Title: 2-Butenoylglycine

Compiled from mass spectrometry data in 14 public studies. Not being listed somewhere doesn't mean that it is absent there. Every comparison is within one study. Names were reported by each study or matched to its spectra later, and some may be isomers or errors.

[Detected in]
* blood serum (Mus musculus) | 4 studies
* urine (Homo sapiens) | 2 studies
* blood serum (Homo sapiens) | 2 studies
* blood plasma (Homo sapiens) | 2 studies
* gastrocnemius muscle (Mus musculus) | 1 study
* blood plasma (Mus musculus) | 1 study
* fetal serum (Mus musculus) | 1 study
* quadriceps muscle (Mus musculus) | 1 study
* liver (Mus musculus) | 1 study

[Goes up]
* blood serum of 87-week-old female C57BL/6J mice | calorie restriction (fasted overnight) vs ad libitum feeding (not fasted) | 18× (n=8)
* blood serum of 87-week-old female C57BL/6J mice | calorie restriction in two meals (fasted overnight) vs ad libitum feeding (not fasted) | 12× (n=8)
* blood serum of 87-week-old female C57BL/6J mice | 4 h time-restricted feeding (fasted overnight) vs ad libitum feeding (not fasted) | 8.1× (n=7)
* blood serum of 87-week-old female C57BL/6J mice | 8 h time-restricted feeding (fasted overnight) vs ad libitum feeding (not fasted) | 6.2× (n=7)
* liver of C57BL/6 mice | postnatal day 56 vs postnatal day 21, vehicle-treated | 1.6× (n=6)